Lipids and other hydrophobic metabolites in resting serum of untrained adult men

Venous serum was drawn at rest after an overnight fast from healthy, untrained men who served as the control group in a study of athletes. Metabolites were extracted with methanol and measured by untargeted reverse-phase UPLC-MS/MS in positive ion mode, using a method tuned for more hydrophobic compounds. Compounds were identified against a commercial spectral library.

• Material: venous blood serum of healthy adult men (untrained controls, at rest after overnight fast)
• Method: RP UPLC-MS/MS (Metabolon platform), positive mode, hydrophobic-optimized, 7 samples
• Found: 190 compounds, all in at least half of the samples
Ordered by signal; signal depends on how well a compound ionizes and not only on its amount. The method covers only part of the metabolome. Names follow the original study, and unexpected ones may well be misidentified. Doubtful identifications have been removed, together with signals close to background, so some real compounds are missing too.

PC 16:0_18:2; PC 16:0_18:1; PC 18:0_18:2 (tentative); PC 16:0_20:4; SM 18:1;O2/24:1 or SM 18:2;O2/24:0 (tentative); SM 34:1;O2; PC 16:0_20:3 (tentative); PC 18:0_20:4; LPC 16:0; PC 16:0_22:6; SM 18:1;O2/22:0 (tentative); PC 18:0_18:1; SM 42:3;O2 (tentative).
SM 18:1;O2/22:1 or SM 18:2;O2/22:0 or SM 16:1;O2/24:1 (tentative); LPC 18:2; Cholesterol; SM 18:1;O2/24:0; LPC 18:1; LPC 18:0; SM 38:1;O2 (tentative); SM 18:1;O2/23:0 (tentative); SM 41:2;O2 (tentative); SM 18:2;O2/16:0 or SM 18:1;O2/16:1 (tentative); alpha-Tocopherol; PC 18:2_18:2; SM 18:1;O2/18:0.
Bilirubin; PC 18:0_22:6; PC 16:0_16:0; SM 39:1;O2 (tentative); LPC 20:4 (tentative); PC 16:0_16:1 (tentative); PE P-18:0/20:4 (tentative); SM 33:1;O2 (tentative); PC P-16:0/18:2 (tentative); PC 18:2_20:4 (tentative); SM 18:1;O2/18:1 or SM 18:2;O2/18:0; PC P-16:0/20:4 (tentative); SM 18:0;O2/16:0 (tentative).
PE 18:0_20:4; PE P-16:0/20:4 (tentative); SM 38:2;O2 (tentative); PE 18:0_18:2 (tentative); SM 35:1;O2; PC P-16:0/18:1 (tentative); PC 18:1_22:6 (tentative); PE P-18:0/18:2 (tentative); PC 16:0_18:0; SM 37:1;O2 (tentative); PC P-16:0/16:0 (tentative); Piperine; LPC 16:1 (tentative).
Retinol; CAR 10:0; SM 18:2;O2/24:2 (tentative); CAR 18:1; SM 18:2;O2/23:1 (tentative); SM 36:0;O2 (tentative); beta-Cryptoxanthin; SM 40:3;O2 (tentative); PC 14:0_16:0; PE 16:0_20:4 (tentative); LacCer 18:1;O2/16:0; PI 18:0_20:4; CAR 14:1 (tentative).
PE 18:0_18:1; SM 39:2;O2 (tentative); CAR 10:1; CAR 8:0; CAR 16:0; HexCer 18:1;O2/24:1 (tentative); PE 16:0_18:1; HexCer 18:1;O2/16:0; PC 14:0_20:4 (tentative); SM 43:1;O2 (tentative); PE 16:0_22:6 (tentative); SM 32:2;O2 (tentative); CAR 12:0.
LPE 18:2 (tentative); LPC P-16:0 (tentative); SM 18:2;O2/18:1 (tentative); LPE 20:4 (tentative); PE 16:0_18:2; PE P-18:0/18:1; SM 18:0;O2/22:0 (tentative); gamma-Tocopherol or beta-Tocopherol; PE P-16:0/18:2 (tentative); PE P-16:0/18:1 (tentative); cis-3,4-Methyleneheptanoylcarnitine; SM 38:0;O2 (tentative); LPE 18:1.
PE 18:1_18:2 (tentative); LPE 18:0; CAR 18:2 (tentative); CAR 12:1; Bilirubin (tentative); PE 18:0_22:6 (tentative); LacCer 18:1;O2/24:1 (tentative); Cer 18:1;O2/16:0; LPE 16:0; Carotene diol; Cer 42:3;O2 (tentative); PC 18:2_18:3 (tentative); SM 18:0;O2/14:0 (tentative).
CAR 18:0; CAR 11:1; SM 18:1;O2/16:0;O (tentative); PC P-16:0/16:1 (tentative); LPC 18:3 (tentative); CAR 10:0;OH; CAR 16:1 (tentative); CAR 8:0;OH; Palmitoylcholine; PI 18:0_18:2; SM 31:1;O2 (tentative); S1P; CAR 14:0.
Cer 38:1;O2 (tentative); Cer 18:2;O2/22:0 (tentative); Heme; Linoleoylcholine (tentative); Biliverdin; Cer 18:1;O2/18:0 (tentative); HexCer 18:2;O2/22:0 (tentative); SM 33:2;O2 (tentative); Oleoylcholine; SM 38:3;O2 (tentative); Arachidonoylcholine; CAR 26:0 (tentative); LPE P-18:0 (tentative).
PS 18:0_18:1; Stearoylcholine (tentative); PI 16:0_20:4 (tentative); HexCer 18:1;O2/18:0; CAR 24:0 (tentative); Cer 40:2;O2 (tentative); CAR 26:1 (tentative); LPE P-16:0 (tentative); DG 18:1_18:2; LPC 24:0; PC 16:1_18:3 (tentative); CAR 18:1;DC (tentative); Campesterol.
HexCer 18:2;O2/23:0 (tentative); PI 16:0_18:1 (tentative); Cholest-4-en-3-one; CAR 20:1 (tentative); CAR 18:0;DC (tentative); CAR 20:4; LacCer 18:1;O2/22:0 (tentative); CAR 18:3 (tentative); PE 18:1_22:6 (tentative); DG 18:2_18:2 (tentative); LPA 20:4; 12-HETE; Cer 18:0;O2/16:0.
CAR 20:3 (tentative); PI 16:0_18:2; 2-Aminooctanoic acid; LPE P-18:1 (tentative); CAR 24:1 (tentative); CAR 17:0 (tentative); Dihomo-linolenoylcholine; CAR 20:2 (tentative); DG 18:1_20:4 (tentative); PE 18:2_20:4 (tentative); Anandamide; Sphinganine 1-phosphate; beta-Sitosterol.
Docosahexaenoylcholine; Cer 18:2;O2/16:0 (tentative); CAR 20:0 (tentative); CAR 18:1;OH; Cer 18:2;O2/18:0 (tentative); MG 18:1; CAR 9:0; LPC 26:0 (tentative); Sphingosine; Stearoyl ethanolamide; Cer 17:1;O2/16:0 (tentative); Sphingadienine; CAR 22:0 (tentative).
Sphinganine; CAR 22:6 (tentative); DG 18:2_20:4 (tentative); Thyroxine; CAR 22:4 (tentative); CAR 22:5 (tentative); Eicosapentaenoylcholine; PE 16:0_16:0 (tentative).

Phosphatidylcholines, led by PC 16:0_18:2 and PC 16:0_18:1, head the list, followed by sphingomyelins and lysophosphatidylcholines, the main phospholipid classes of circulating lipoproteins. Cholesterol and alpha-tocopherol also appear among the stronger signals, with retinol and beta-cryptoxanthin further down, as expected for lipid-soluble compounds carried in blood.